Bovine mammary epithelial cells given lysine alone versus no essential amino acids

Primary mammary epithelial cells from dairy cows were serum-starved overnight and then cultured for 6 h in DMEM-F12 lacking all essential amino acids. One set of cultures received L-lysine alone, restored to its normal medium concentration of 0.5 mM. Cellular amino acids and related amines were measured by targeted LC-MS/MS. Lysine is an essential amino acid; mammals break it down through the saccharopine pathway to 2-aminoadipate.

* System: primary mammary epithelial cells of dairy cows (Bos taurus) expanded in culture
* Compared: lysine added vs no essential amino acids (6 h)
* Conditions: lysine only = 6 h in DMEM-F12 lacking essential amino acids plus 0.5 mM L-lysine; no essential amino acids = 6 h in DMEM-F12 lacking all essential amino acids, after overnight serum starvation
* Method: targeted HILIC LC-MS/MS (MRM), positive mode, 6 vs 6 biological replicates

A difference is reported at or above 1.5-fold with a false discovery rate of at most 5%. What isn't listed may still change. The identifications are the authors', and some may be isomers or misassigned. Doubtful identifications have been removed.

Of 21 compounds tested, 1 was higher and none lower in “lysine only” than in “no essential amino acids”.

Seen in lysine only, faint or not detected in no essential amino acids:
metabolite	replicates detected
2-Aminoadipic acid	6/6

2-Aminoadipic acid, an intermediate of lysine breakdown, was detected only in the lysine-supplemented cells and not detected without essential amino acids. The six replicates per group are separate cultures of the same passaged cell stock, not cells from six different cows.